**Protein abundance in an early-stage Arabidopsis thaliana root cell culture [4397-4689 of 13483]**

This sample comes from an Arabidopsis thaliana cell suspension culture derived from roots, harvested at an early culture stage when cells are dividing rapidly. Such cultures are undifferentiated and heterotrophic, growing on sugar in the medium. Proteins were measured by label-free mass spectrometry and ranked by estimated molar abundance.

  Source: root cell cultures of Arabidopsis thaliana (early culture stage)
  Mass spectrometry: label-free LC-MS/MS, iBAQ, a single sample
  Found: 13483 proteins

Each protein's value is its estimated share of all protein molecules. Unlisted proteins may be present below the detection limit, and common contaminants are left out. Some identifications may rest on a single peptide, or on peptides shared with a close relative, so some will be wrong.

gene,protein,abundance (ppm)
AT5G10700,,24
GPA1,Guanine nucleotide-binding protein alpha-1 subunit,24
EULS3,Ricin B-like lectin EULS3,24
AT3G54150,,24
PAP6,"Plastid-lipid-associated protein 6, chloroplastic",24
At5g58110,AT5g58110/k21l19_90,23
At1g55840,At1g55840/F14J16_2,23
NSRA,Nuclear speckle RNA-binding protein A,23
At5g25270,Ubiquitin-like superfamily protein,23
GAF1,Protein GAMETOPHYTE DEFECTIVE 1,23
At2g21190,ER lumen protein retaining receptor family protein,23
At1g32220,"Uncharacterized protein At1g32220, chloroplastic",23
PEX5,Peroxisome biogenesis protein 5,23
At4g29670,"Thioredoxin-like 2-2, chloroplastic",23
SEC6,Exocyst complex component SEC6,23
SWI3B,SWI/SNF complex subunit SWI3B,23
PDCB5,PLASMODESMATA CALLOSE-BINDING PROTEIN 5,23
NUP133,Nuclear pore complex protein NUP133,23
MEMB11,Membrin-11,23
XPT,"Xylulose 5-phosphate/phosphate translocator, chloroplastic",23
At3g21610,Acid phosphatase/vanadium-dependent haloperoxidase-related protein,23
GCP2,Gamma-tubulin complex component 2,23
ICR3,Interactor of constitutive active ROPs 3,23
UBP8,Ubiquitin carboxyl-terminal hydrolase 8,23
At5g18540,E3 ubiquitin-protein ligase,23
AHL5,AT-hook motif nuclear-localized protein 5,23
ASIL1,Trihelix transcription factor ASIL1,23
PHB4,"Prohibitin-4, mitochondrial",23
At1g77540,Acetyltransferase At1g77540,23
CML50,Probable calcium-binding protein CML50,23
P58IPK,DnaJ protein P58IPK homolog,23
CUL2,Cullin-2,23
HMGB10,High mobility group B protein 10,23
At4g03180,At4g03180,23
HMGCL,"Hydroxymethylglutaryl-CoA lyase, mitochondrial",23
At4g18930,Cyclic phosphodiesterase,23
At4g12540,Uncharacterized protein,23
At4g30330,Small nuclear ribonucleoprotein E,23
PCMP-E3,Putative pentatricopeptide repeat-containing protein At1g03510,23
NIC1,Nicotinamidase 1,23
At4g11860,Uncharacterized protein AT4g11860,23
BSK7,Serine/threonine-protein kinase BSK7,23
PGLP2,Phosphoglycolate phosphatase 2,23
XI-2,Myosin-6,23
At4g34290,(thale cress) hypothetical protein,23
OEP61,Outer envelope protein 61,23
HOZ,"Non-canonical heme oxygenase HOZ, chloroplastic",23
HVA22I,HVA22-like protein i,23
At1g47278,IMS import disulfide relay-system CHCH-CHCH-like Cx9C domain-containing protein,23
At5g24165,(thale cress) hypothetical protein,23
VPS28-1,Vacuolar protein sorting-associated protein 28 homolog 1,23
AN,C-terminal binding protein AN,23
LCMT1,Leucine carboxyl methyltransferase 1 homolog,23
At5g13970,U5 small nuclear ribonucleoprotein TSSC4,23
At3g52170,DNA binding protein,23
EDA35,,23
UBP26,Ubiquitin carboxyl-terminal hydrolase 26,23
At3g48540,dCMP deaminase,23
At5g55125,Ribosomal protein L31,23
PP2A3,Serine/threonine-protein phosphatase PP2A-3 catalytic subunit,23
PPC3,Phosphoenolpyruvate carboxylase 3,23
MMS21,E3 SUMO-protein ligase MMS21,23
HUA1,Zinc finger CCCH domain-containing protein 37,23
At2g40980,At2g40980,23
NAPRT2,Nicotinate phosphoribosyltransferase 2,23
At4g01040,Chitinase domain-containing protein 1,23
PIRL4,Plant intracellular Ras-group-related LRR protein 4,23
SPC25,Kinetochore protein SPC25 homolog,23
BUB3.3,Mitotic checkpoint protein BUB3.3,23
KEG,E3 ubiquitin-protein ligase KEG,23
At4g10970,Ribosome maturation factor,23
SMO1-1,Methylsterol monooxygenase 1-1,23
RABA4B,Ras-related protein RABA4b,23
At2g44310,(thale cress) hypothetical protein,23
At5g12980,Uncharacterized protein At5g12980,23
CHR12,Probable ATP-dependent DNA helicase CHR12,23
NRPC2,DNA-directed RNA polymerase III subunit 2,23
NFYA9,Nuclear transcription factor Y subunit A-9,23
At1g05720,Selenoprotein F,23
HERK1,Receptor-like protein kinase HERK 1,23
At4g33180,Alpha/beta-Hydrolases superfamily protein,23
LRX5,Leucine-rich repeat extensin-like protein 5,23
CAD4,Cinnamyl alcohol dehydrogenase 4,23
At5g12850,Zinc finger CCCH domain-containing protein 56,23
VCL1,Protein VACUOLELESS1,23
At3g28700,Protein arginine methyltransferase NDUFAF7,23
At2g34750,RNA polymerase I specific transcription initiation factor RRN3 protein,23
S-ACP-DES6,"Stearoyl-[acyl-carrier-protein] 9-desaturase 6, chloroplastic",23
At4g27270,Probable NAD(P)H dehydrogenase (quinone) FQR1-like 1,23
At3g51100,Altered inheritance of mitochondria protein,23
GPP2,(DL)-glycerol-3-phosphatase 2,23
UBA1B,UBP1-associated proteins 1B,23
COX17-2,Cytochrome c oxidase copper chaperone 2,23
At4g24160,1-acylglycerol-3-phosphate O-acyltransferase,23
NRPB12,"DNA-directed RNA polymerases II, IV and V subunit 12",23
RABA5B,Ras-related protein RABA5b,23
At3g57930,(thale cress) hypothetical protein,22
At1g56423,Uncharacterized protein,22
IDH3,"Isocitrate dehydrogenase [NAD] regulatory subunit 3, mitochondrial",22
PRA1A2,PRA1 family protein A2,22
DGP3,"DAR GTPase 3, chloroplastic",22
AT3G52230,,22
At5g22080,Chaperone DnaJ-domain superfamily protein,22
CAR8,Protein C2-DOMAIN ABA-RELATED 8,22
At1g72960,Protein ROOT HAIR DEFECTIVE 3 homolog 1,22
At5g35680,Eukaryotic translation initiation factor 4C,22
HEME1,"Uroporphyrinogen decarboxylase 1, chloroplastic",22
PLIM2A,LIM domain-containing protein PLIM2a,22
At1g20430,Uncharacterized protein,22
At4g26190,Uncharacterized protein At4g26190,22
At5g18440,Uncharacterized protein,22
At2g38090,Duplicated homeodomain-like superfamily protein,22
TK1A,Thymidine kinase a,22
AT5G53150,,22
NF-YC11,,22
SCC3,Sister-chromatid cohesion protein 3,22
LSD1,Protein LSD1,22
At2g38610,KH domain-containing protein At2g38610,22
TRB1,Telomere repeat-binding factor 1,22
At1g60640,Stress response protein,22
At2g42310,Uncharacterized protein,22
FPS1,"Farnesyl pyrophosphate synthase 1, mitochondrial",22
At4g26480,KH domain-containing protein At4g26480,22
MDC12.19,Protein GET4,22
PAGR,Protein PECTIC ARABINOGALACTAN SYNTHESIS-RELATED,22
At3g58270,MATH domain and coiled-coil domain-containing protein At3g58270,22
PER48,Putative Peroxidase 48,22
DEGP2,"Protease Do-like 2, chloroplastic",22
CML14,Probable calcium-binding protein CML14,22
AGDP1,Protein AGENET DOMAIN (AGD)-CONTAINING P1,22
SYP22,Syntaxin-22,22
At3g24570,Peroxisomal membrane 22 kDa (Mpv17/PMP22) family protein,22
At2g45260,Myosin-4 protein (DUF641),22
At1g26170,ARM repeat superfamily protein,22
LRP1,Protein LATERAL ROOT PRIMORDIUM 1,22
At1g70180,Sterile alpha motif (SAM) domain-containing protein,22
At5g52380,CCHC-type domain-containing protein,22
At3g17830,Uncharacterized protein,22
OTU1,OVARIAN TUMOR DOMAIN-containing deubiquitinating enzyme 1,22
KPHMT1,"3-methyl-2-oxobutanoate hydroxymethyltransferase 1, mitochondrial",22
TON1A,Protein TONNEAU 1a,22
At1g03760,Prefoldin chaperone subunit family protein,22
At4g28300,Formin-like protein (DUF1421),22
At2g29210,Putative proline-rich protein,22
GLU1,"Ferredoxin-dependent glutamate synthase 1, chloroplastic/mitochondrial",22
At1g32730,Electron carrier/iron ion-binding protein,22
SMT3,24-methylenesterol C-methyltransferase 3,22
TFCD,Tubulin-folding cofactor D,22
MSRB3,Peptide methionine sulfoxide reductase B3,22
LCB2a,Long chain base biosynthesis protein 2a,22
VPS51,Vacuolar protein sorting-associated protein 51 homolog,22
ECH,Golgi apparatus membrane protein-like protein ECHIDNA,22
At3g48410,Alpha/beta-Hydrolases superfamily protein,22
At4g33945,Armadillo repeat-containing protein 6,22
ACD22.3,Alpha-crystallin domain-containing protein 22.3,22
APXT,"L-ascorbate peroxidase T, chloroplastic",22
CAMTA3,Calmodulin-binding transcription activator 3,22
ORTH5,E3 ubiquitin-protein ligase ORTHRUS 5,22
SKIP16,F-box protein SKIP16,22
At5g26880,AGL26,22
At3g28580,AAA-ATPase At3g28580,22
GPAT8,Probable glycerol-3-phosphate acyltransferase 8,22
At1g68220,Aerobic coproporphyrinogen-III oxidase (DUF1218),22
FMOGS-OX4,Flavin-containing monooxygenase FMO GS-OX4,22
TYRAAT2,"Arogenate dehydrogenase 2, chloroplastic",22
POLA3,,22
HMGB7,High mobility group B protein 7,22
RABF2A,Ras-related protein RABF2a,22
TTM1,Inorganic pyrophosphatase TTM1,22
At3g25640,Protein MIZU-KUSSEI 1,22
CUTA,"Protein CutA, chloroplastic",22
DTX21,Protein DETOXIFICATION 21,22
GPT,,22
RPS19B,Small ribosomal subunit protein eS19y,22
SYCO,"Cysteine--tRNA ligase, chloroplastic/mitochondrial",22
EMB2247,"Valine--tRNA ligase, chloroplastic/mitochondrial 2",22
At1g52370,Large ribosomal subunit protein uL22c,22
CAR11,Protein C2-DOMAIN ABA-RELATED 11,22
At5g05710,PH domain-containing protein,22
ELP5,Elongator complex protein 5,22
TFIIA-S,Transcription initiation factor IIA subunit 2,22
UBP23,Ubiquitin carboxyl-terminal hydrolase 23,22
At1g48570,RanBP2-type domain-containing protein,22
GGAT2,Glutamate--glyoxylate aminotransferase 2,22
PIP1-1,Aquaporin PIP1-1,22
RPS17C,Small ribosomal subunit protein eS17x,22
NPF8.1,Protein NRT1/ PTR FAMILY 8.1,22
AT5G62350,,22
MRG1,Protein MRG1,22
PAO4,Probable polyamine oxidase 4,22
MED33A,Mediator of RNA polymerase II transcription subunit 33A,22
At1g13190,F3F19.21 protein,21
BAM1,"Beta-amylase 1, chloroplastic",21
RER1A,Protein RER1A,21
TBP2,TATA-box-binding protein 2,21
At2g35430,Zinc finger CCCH domain-containing protein 28,21
AT2G42450,,21
At3g01790,At1g01640,21
PRXQ,"Peroxiredoxin Q, chloroplastic",21
NSP5,Thiohydroximate-O-sulfate sulfur/sulfate-lyase (nitrile-forming) NSP5,21
MAMYB,Transcription factor MAMYB,21
CYP23,Peptidyl-prolyl cis-trans isomerase CYP23,21
PAP18,Purple acid phosphatase 18,21
At3g62560,small monomeric GTPase,21
AT3G59870,,21
At1g51990,O-methyltransferase family protein,21
At3g60510,"3-hydroxyisobutyryl-CoA hydrolase-like protein 1, mitochondrial",21
SBP2,Selenium-binding protein 2,21
At3g13224,Uncharacterized protein At3g13224,21
At5g49530,SIN-like family protein,21
AGT3,"Alanine--glyoxylate aminotransferase 2 homolog 2, mitochondrial",21
At5g47540,Putative MO25-like protein At5g47540,21
VPS18,Vacuolar sorting protein 18,21
NIT4,Bifunctional nitrilase/nitrile hydratase NIT4,21
FLA8,Fasciclin-like arabinogalactan protein 8,21
ABCG34,ABC transporter G family member 34,21
At1g04780,(thale cress) hypothetical protein,21
ABC1,"Protein ABC transporter 1, mitochondrial",21
At3g18640,Zinc finger CCCH domain-containing protein 38,21
At2g26210,Uncharacterized protein At2g26210,21
At4g10050,Protein phosphatase methylesterase 1,21
At3g02710,ARM repeat superfamily protein,21
CYP706A6,,21
NRPD2,DNA-directed RNA polymerases IV and V subunit 2,21
VIP4,Protein LEO1 homolog,21
AT4G38350,,21
HEXO2,Beta-hexosaminidase 2,21
MFL1,"Protein MITOFERRINLIKE 1, chloroplastic",21
GRV2,DnaJ homolog subfamily C GRV2,21
KEU,SNARE-interacting protein KEULE,21
NOA1,"NO-associated protein 1, chloroplastic/mitochondrial",21
P4H3,Probable prolyl 4-hydroxylase 3,21
SAMC1,"S-adenosylmethionine carrier 1, chloroplastic/mitochondrial",21
At1g80530,Major facilitator superfamily protein,21
COAD,Phosphopantetheine adenylyltransferase,21
AIR9,187-kDa microtubule-associated protein AIR9,21
BPM4,BTB/POZ and MATH domain-containing protein 4,21
SSL5,Protein STRICTOSIDINE SYNTHASE-LIKE 5,21
PUR3,"Phosphoribosylglycinamide formyltransferase, chloroplastic",21
At5g05100,(thale cress) hypothetical protein,21
SRP14,Signal recognition particle 14 kDa protein,21
FKBP20-1,Peptidyl-prolyl cis-trans isomerase FKBP20-1,21
At4g18596,Pollen-specific protein-like At4g18596,21
At4g23760,CHCH domain-containing protein,21
At5g28830,Calcium-binding EF hand family protein,21
AT5G58740,,21
ZIP2,Zinc transporter 2,21
At4g23910,Uncharacterized protein At4g23910,21
PDL2,"Pterin-4-alpha-carbinolamine dehydratase 2, mitochondrial",21
RH36,DEAD-box ATP-dependent RNA helicase 36,21
AT5G07980,,21
POLIB,"DNA polymerase I B, chloroplastic/mitochondrial",21
VRN1,B3 domain-containing transcription factor VRN1,21
LACS6,"Long chain acyl-CoA synthetase 6, peroxisomal",21
RAF20,RAF-like serine/threonine-protein kinase 20,21
At4g08320,TPR8,21
CALS3,Callose synthase 3,21
At1g72170,MICOS complex subunit Mic10,21
DER2.1,Derlin-2.1,21
RNS2,Ribonuclease 2,21
At4g15640,Adenylyl cyclase,21
At1g09480,NAD(P)-binding Rossmann-fold superfamily protein,21
APUM4,Pumilio homolog 4,21
AT4G17100,,21
SNI1,Negative regulator of systemic acquired resistance SNI1,21
UBC20,Ubiquitin-conjugating enzyme E2 20,21
AHL22,AT-hook motif nuclear-localized protein 22,21
PIMT1,Protein-L-isoaspartate O-methyltransferase 1,21
At3g08740,Elongation factor P (EF-P) family protein,21
At5g36290,GDT1-like protein 3,21
PLIM2B,LIM domain-containing protein PLIM2b,21
VTI11,Vesicle transport v-SNARE 11,21
AGL18,Agamous-like MADS-box protein AGL18,21
At5g50380,Exocyst subunit Exo70 family protein,21
MIND1,"Septum site-determining protein minD homolog, chloroplastic",21
At1g04970,Putative BPI/LBP family protein At1g04970,21
TPC1,Two pore calcium channel protein 1,21
At2g29590,Acyl-coenzyme A thioesterase 13,21
rpl23-A,Large ribosomal subunit protein uL23cz/uL23cy,21
At3g29075,Glycine-rich protein,21
KIN14M,Kinesin-like protein KIN-14M,21
PARP1,Poly [ADP-ribose] polymerase 1,20
UGT74B1,UDP-glycosyltransferase 74B1,20
AT1G79070,,20
At5g12920,Transducin/WD40 repeat-like superfamily protein,20
At5g59480,Putative ripening-related protein-like,20
At1g18610,Galactose oxidase/kelch repeat superfamily protein,20
At5g66550,Maf-like protein,20
DRT111,DNA-damage-repair/toleration protein 111,20
At2g02880,Mucin-like protein,20
At3g44380,Water stress and hypersensitive response domain-containing protein,20
At5g41940,Rab-GAP TBC domain-containing protein,20
ARL8B,ADP-ribosylation factor-like protein 8b,20